PS 32:2

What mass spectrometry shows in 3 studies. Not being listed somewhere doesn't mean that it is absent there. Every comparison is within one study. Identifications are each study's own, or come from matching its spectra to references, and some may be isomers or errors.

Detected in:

- cultured cells (Saccharomyces cerevisiae); 3 studies

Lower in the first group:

- outer mitochondrial membrane-targeted CFAse vs empty vector [Saccharomyces cerevisiae cells]: 1.9-fold (n=3)
- plasma membrane-targeted CFAse vs empty vector [Saccharomyces cerevisiae cells]: 1.7-fold (n=3)